Title: TG 45:1

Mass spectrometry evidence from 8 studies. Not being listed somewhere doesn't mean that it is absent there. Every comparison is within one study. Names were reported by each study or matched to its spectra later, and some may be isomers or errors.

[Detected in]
* whole body (Anopheles coluzzii with Plasmodium falciparum) [1 study]
* Huh7 cells (Homo sapiens) [1 study]
* breast milk (Homo sapiens) [1 study]
* blood plasma (Homo sapiens) [1 study]
* esophageal squamous cell carcinoma cells (Homo sapiens) [1 study]
* OVCAR-8 cells (Homo sapiens) [1 study]
* ovary (Mytilus edulis) [1 study]
* testis (Mytilus edulis) [1 study]

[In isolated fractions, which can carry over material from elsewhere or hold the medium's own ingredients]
* skin surface, fingerprint residue (Homo sapiens) [1 study]

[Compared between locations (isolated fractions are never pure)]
* ovary vs testis — Mytilus edulis — 2.1× higher (n=43)